Title: Serum metabolites in calorie-restricted versus freely fed aged female mice

Female C57BL/6J mice were kept from 61 weeks of age on either free access to chow or calorie restriction for 26 weeks. The restricted mice received 3 g of chow each morning, which is 80% of their baseline intake. Calorie-restricted mice typically eat their ration quickly and then fast for most of the day. Before serum collection the restricted mice were fasted overnight, whereas the freely fed mice were not.

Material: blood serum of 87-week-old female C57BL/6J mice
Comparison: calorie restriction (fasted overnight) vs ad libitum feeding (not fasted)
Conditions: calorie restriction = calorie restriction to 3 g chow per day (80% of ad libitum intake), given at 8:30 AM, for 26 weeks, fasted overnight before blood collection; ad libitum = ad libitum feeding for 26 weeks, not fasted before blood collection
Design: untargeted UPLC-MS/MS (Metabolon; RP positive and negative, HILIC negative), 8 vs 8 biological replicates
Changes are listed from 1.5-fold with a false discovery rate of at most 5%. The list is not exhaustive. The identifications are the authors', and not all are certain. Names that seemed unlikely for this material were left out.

Of 764 compounds compared, 134 were higher and 109 lower in “calorie restriction” than in “ad libitum”.

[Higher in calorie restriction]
name,fold,same_direction_in
3-Hydroxybutyrylglycine (tentative),26x,8/8
2-Butenoylglycine,18x,8/8
3-Hydroxyadipic acid,11x,8/8
4-Hydroxybutyric acid,9.3x,8/8
3-Hydroxybutyric acid,8.8x,8/8
trans-2-Hexenoylglycine,7.5x,8/8
Cholic acid,6.4x,7/8
3-Hydroxysebacic acid,6x,8/8
Acetoacetic acid,5.9x,8/8
Malonic acid,5.7x,8/8
3-Hydroxyoctanoylglycine,5.4x,8/8
2-Methylbutyrylglycine,5.2x,8/8
3-Methylcrotonylglycine,5.2x,8/8
4-Hydroxycinnamic acid,4.9x,8/8
Quinic acid,4.8x,6/6
p-Coumaric acid sulfate,4.8x,7/8
Butyrylglycine,4.7x,8/8
Isovalerylglycine,4.7x,8/8
Hexanoylglycine,4.4x,8/8
FA 16:1;DC (tentative),4.3x,8/8
Taurodeoxycholic acid,4.3x,8/8
FA 16:3,4.1x,8/8
Biotin,4x,8/8
CAR 4:0;OH,3.9x,8/8
Tiglylglycine,3.8x,8/8
4-Methylhexanoylglycine,3.8x,8/8
Acetylglycine,3.8x,8/8
3-Hydroxydodecanedioic acid (tentative),3.8x,8/8
Palmitoleic acid,3.5x,8/8
N-Palmitoleoyltaurine (tentative),3.5x,2/2
Hyodeoxycholic acid,3.5x,8/8
Tauromuricholic acid,3.5x,8/8
beta-Muricholic acid,3.4x,7/8
Murideoxycholic acid,3.4x,7/8
PE 16:0_18:2,3.4x,8/8
2-Methoxyhydroquinone sulfate,3.4x,7/7
Taurohyodeoxycholic acid,3.4x,8/8
Isocaproylglycine,3.4x,8/8
Deoxycholic acid,3.3x,8/8
Capryloylglycine,3.3x,8/8
Stearidonic acid,3.3x,8/8
4-Vinylcatechol sulfate,3.2x,5/5
FA 16:2,3.1x,8/8
Myristic acid,3.1x,8/8
3-Oxocholic acid,3.1x,7/8
3-Hydroxyisobutyric acid,3x,6/7
CAR 6:0;DC,2.9x,8/8
Lauric acid,2.8x,8/8
CAR 18:1;OH,2.8x,8/8
16-Hydroxyhexadecanoic acid,2.8x,8/8
CAR 16:0;OH,2.8x,8/8
FA 18:3,2.8x,8/8
Taurocholic acid,2.7x,8/8
Dihydroferulic acid sulfate,2.7x,6/7
3-Hydroxydodecanoic acid,2.7x,8/8
Valerylglycine,2.6x,8/8
Tetradecanedioic acid,2.6x,8/8
3-Hydroxymyristic acid,2.6x,8/8
5-Hydroxyhexanoic acid,2.6x,8/8
2-Hydroxyadipic acid,2.5x,7/8
PE 18:1_18:2 (tentative),2.5x,8/8
3-Hydroxy-3-methylglutaric acid,2.4x,8/8
Propionylglycine,2.4x,8/8
CAR 12:1,2.4x,8/8
FA 10:1,2.3x,8/8
FA 17:1,2.3x,8/8
13-HODE or 9-HODE,2.3x,6/8
Tetradecadienedioic acid (tentative),2.2x,8/8
Picolinic acid,2.2x,8/8
Chenodeoxycholic acid,2.2x,7/7
PE 16:0_18:1,2.2x,8/8
"12,13-DiHOME",2.1x,8/8
Octadecenedioic acid,2.1x,8/8
Ursocholic acid,2.1x,5/5
CAR 15:0 (tentative),2.1x,8/8
CAR 18:3 (tentative),2.1x,8/8
CAR 16:1 (tentative),2.1x,8/8
Heptadecanedioic acid,2.1x,8/8
CAR 12:0,2x,8/8
CAR 14:0,2x,8/8
Taurochenodeoxycholic acid,2x,8/8
FA 19:1,2x,8/8
3-Hydroxystearic acid,1.9x,8/8
Hexadecanedioic acid,1.9x,8/8
N-Myristoyltaurine (tentative),1.9x,5/5
FA 14:2 (tentative),1.9x,8/8
Cinnamoylglycine,1.9x,8/8
FA 12:2 (tentative),1.9x,8/8
Dodecanedioic acid,1.9x,8/8
8-Hydroxyoctanoic acid,1.9x,8/8
Linoleic acid,1.8x,8/8
FA 12:1;DC (tentative),1.8x,8/8
PE 16:0_20:4 (tentative),1.8x,7/8
N-Acetylcitrulline,1.8x,8/8
CAR 18:1;DC (tentative),1.8x,8/8
Capric acid,1.8x,8/8
2-Hydroxy-3-methylbutyric acid,1.8x,8/8
PE 16:0_22:6 (tentative),1.8x,8/8
3-Hydroxyhexadecanoic acid,1.8x,8/8
3-Hydroxyisovaleric acid,1.7x,8/8
Oleic acid or Vaccenic acid,1.7x,8/8
PE 18:0_18:1,1.7x,8/8
PE 18:0_18:2 (tentative),1.7x,7/8
Nonadecanedioic acid,1.7x,8/8
CAR 16:0,1.7x,8/8
"N2,N5-Diacetylornithine",1.7x,8/8
CAR 10:0;OH,1.7x,8/8
PE 18:1_20:4 (tentative),1.7x,7/7
"9,10-DiHOME",1.7x,8/8
2-Hydroxybutyric acid or 2-Hydroxyisobutyric acid,1.7x,8/8
gamma-Glu-Ile (tentative),1.7x,8/8
CAR 8:0,1.7x,8/8
Isoleucine,1.6x,8/8
N5-Acetylornithine,1.6x,8/8
CAR 18:1,1.6x,8/8
CAR 17:0 (tentative),1.6x,8/8
Urea,1.6x,8/8
gamma-Glu-Leu,1.6x,8/8
CAR 6:0,1.6x,8/8
CAR 10:0,1.6x,7/8
CAR 8:0;OH,1.6x,8/8
Pentadecanoic acid,1.6x,8/8
Octadecanedioic acid,1.6x,8/8
N-Acetylisoleucine,1.5x,8/8
3-Hydroxyhexanoic acid,1.5x,8/8
2-Hydroxyglutaric acid,1.5x,7/8
1-Methyl-5-imidazolelactic acid,1.5x,8/8
"2,3-Dihydroxyisovaleric acid",1.5x,8/8
N-Acetyl-1-methylhistidine (tentative),1.5x,8/8
PI 16:0_18:2,1.5x,7/7
Leucine,1.5x,8/8
Palmitic acid,1.5x,8/8
FA 10:1 (tentative),1.5x,8/8
Allantoic acid,1.5x,8/8

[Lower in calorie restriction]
name,fold,same_direction_in
Genistein sulfate (tentative),36x,2/2
Daidzein sulfate,21x,2/2
Equol glucuronide,8.6x,7/7
4-Ethylphenyl sulfate,6.7x,8/8
Equol sulfate,6.5x,8/8
Salicylic acid,5.9x,8/8
2-(4-Hydroxyphenyl)propionic acid,5.1x,2/2
2-Aminophenol sulfate,4.5x,8/8
CAR 22:6 (tentative),3.9x,8/8
Indoleacrylic acid,3.8x,8/8
HexCer 18:1;O2/23:1 or HexCer 17:1;O2/24:1 (tentative),3.6x,3/3
Betonicine,3.6x,8/8
Gentisic acid,3.6x,3/3
4-Guanidinobutanoic acid,3.3x,8/8
2-Aminoheptanoic acid,3.1x,8/8
MG 20:3,3.1x,8/8
PC 18:0_18:0,2.9x,8/8
HexCer 18:1;O2/22:1 (tentative),2.8x,8/8
HexCer 18:1;O2/18:0,2.7x,8/8
FA 24:6,2.7x,6/6
Phenylacetylglutamine,2.6x,4/4
Homostachydrine (tentative),2.6x,7/8
Stachydrine,2.6x,8/8
LPI 18:1,2.5x,7/7
Trigonelline,2.4x,8/8
CMPF,2.4x,7/7
gamma-Tocopherol or beta-Tocopherol,2.3x,8/8
CAR 22:5 (tentative),2.3x,5/5
NMN,2.3x,5/5
Phenylpyruvic acid,2.3x,8/8
Oxindole-3-acetic acid,2.3x,7/8
MG 20:4,2.2x,7/8
Fructoselysine,2.2x,8/8
Cer 38:1;O2 (tentative),2.1x,7/7
3-Indoleglyoxylic acid,2.1x,8/8
Cer 18:1;O2/18:0 (tentative),2.1x,8/8
Ergothioneine,2.1x,8/8
Hippuric acid,2.1x,7/8
HexCer 18:1;O2/24:1 (tentative),2.1x,8/8
Mannitol or Sorbitol,2.1x,8/8
gamma-Glu-Lys,2.1x,8/8
gamma-Glu-Ala,2x,8/8
Imidazolepropionic acid,2x,8/8
HexCer 18:1;O2/16:0,2x,8/8
N6-Carboxymethyllysine,2x,8/8
Campesterol,2x,8/8
Indole-3-propionic acid,2x,7/8
trans-4-Hydroxyproline,2x,8/8
PC 18:2_20:4 (tentative),2x,8/8
N-Formylkynurenine,2x,8/8
MG 18:2,2x,8/8
MG 16:1 (tentative),1.9x,7/8
1-Carboxyethyltyrosine,1.9x,6/6
5-Hydroxylysine,1.9x,8/8
Lysine,1.9x,8/8
Carnitine,1.9x,8/8
Phenylacetyltaurine,1.8x,8/8
N6-Methyllysine,1.8x,8/8
N2-Acetyllysine,1.8x,5/5
Glycerophosphocholine,1.8x,8/8
Thiamine,1.8x,8/8
CAR 4:0,1.8x,8/8
Deoxycarnitine,1.8x,7/8
Lyxonic acid,1.7x,8/8
Glycolic acid,1.7x,8/8
Cer 42:3;O2 (tentative),1.7x,8/8
Cer 18:1;O2/16:0,1.7x,8/8
MG 14:0,1.7x,3/3
LPI 20:4 (tentative),1.7x,7/8
gamma-Glu-Ser,1.7x,8/8
Dimethyl sulfone,1.7x,3/3
Gluconic acid,1.7x,8/8
Glucose,1.7x,8/8
LPG 18:2 (tentative),1.7x,7/8
S-Methylglutathione,1.7x,4/4
PC 18:0_18:1,1.7x,8/8
Hercynine (tentative),1.7x,8/8
4-Vinylguaiacol sulfate,1.6x,6/6
LPC 20:4 (tentative),1.6x,8/8
PC 16:0_18:0,1.6x,8/8
MG 18:1,1.6x,8/8
1-Carboxyethylphenylalanine,1.6x,7/8
gamma-Glu-Met,1.6x,8/8
4-Hydroxyglutamic acid,1.6x,6/6
2-Oxoglutaric acid,1.6x,7/8
LPC 18:1,1.6x,8/8
CAR 20:3 (tentative),1.6x,8/8
S-(2-Carboxyethyl)cysteine,1.6x,8/8
Carnosine,1.6x,7/8
CAR 20:4,1.6x,8/8
Glycerophosphoinositol (tentative),1.6x,7/8
Pyruvic acid,1.6x,6/8
2-Hydroxy-4-(methylthio)butanoic acid,1.6x,6/6
LPE P-18:1 (tentative),1.6x,6/6
LPC 18:0,1.6x,8/8
LPE 18:0 (tentative),1.6x,8/8
CAR 3:0,1.6x,8/8
Tryptophan,1.6x,8/8
FA 20:3,1.5x,8/8
Glycerophosphoglycerol,1.5x,8/8
LPA 16:0,1.5x,8/8
Glycerol 3-phosphate,1.5x,8/8
PC 18:1_22:6 (tentative),1.5x,8/8
LPE P-18:0 (tentative),1.5x,8/8
PC 18:2_18:2,1.5x,8/8
PI 18:1_20:4 (tentative),1.5x,8/8
Malic acid,1.5x,8/8
S-Methylmethionine,1.5x,8/8

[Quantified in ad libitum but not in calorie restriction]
molecule,replicates_detected
Daidzein,7/8

Higher levels in restricted mice centre on ketone bodies (3-hydroxybutyrate, acetoacetate), acylglycines and hydroxylated or dicarboxylic fatty acids, which together point to increased fatty acid oxidation. The most reduced compounds are soy isoflavone conjugates (genistein and daidzein sulfates, equol sulfate and glucuronide) and other plant-derived molecules, which reflect recent chow intake. Because only the restricted mice were fasted, much of this difference reflects fasted versus fed state rather than calorie restriction alone.